## Metabolites detected in untreated rhizosphere soil of a poplar plantation

Rhizosphere soil from the top 20 cm around poplar trees in plots that never received biogas slurry was extracted with methanol, acetonitrile and water. The extract was profiled by untargeted liquid chromatography–mass spectrometry. Rhizosphere metabolites come mainly from root exudates and from the soil microbes living near the roots.

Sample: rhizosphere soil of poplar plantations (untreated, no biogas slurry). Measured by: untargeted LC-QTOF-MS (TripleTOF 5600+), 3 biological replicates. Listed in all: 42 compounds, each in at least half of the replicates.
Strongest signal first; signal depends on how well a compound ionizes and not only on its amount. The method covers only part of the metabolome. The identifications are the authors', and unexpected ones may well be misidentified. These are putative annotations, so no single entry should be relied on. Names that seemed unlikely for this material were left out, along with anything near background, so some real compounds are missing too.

Rank,Name
1,Palmitic acid
2,Palmitoleic acid
3,Pentadecanoic acid
4,Lauric acid
5,Trehalose
6,Myristic acid
7,Nonanoic acid
8,Deoxyadenosine
9,Adenosine
10,PG 16:0_18:1
11,Choline
12,Adenine
13,Uridine
14,5'-Methylthioadenosine
15,Deoxyuridine
16,Thymine
17,Pyroglutamic acid
18,Arginine
19,Cytosine
20,Glucose
21,4-Hydroxybenzoic acid
22,Deoxyguanosine
23,Hypoxanthine
24,Isoleucine
25,Nicotinic acid
26,Azelaic acid
27,Glutamic acid
28,Salicylic acid
29,2-Aminoadipic acid
30,Inosine
31,myo-Inositol
32,Nicotinamide
33,Uracil
34,Pantothenic acid
35,Deoxycytidine
36,Pipecolic acid
37,Glucuronic acid
38,Phenylalanine
39,GABA
40,Sucrose
41,Guanosine
42,Cytidine

Free saturated and monounsaturated fatty acids lead the list, among them palmitic, palmitoleic, pentadecanoic (odd-chain), lauric and myristic acid, with the disaccharide trehalose ranking between lauric and myristic acid. Many nucleosides and nucleobases are also detected, including deoxyadenosine, adenosine, uridine and thymine.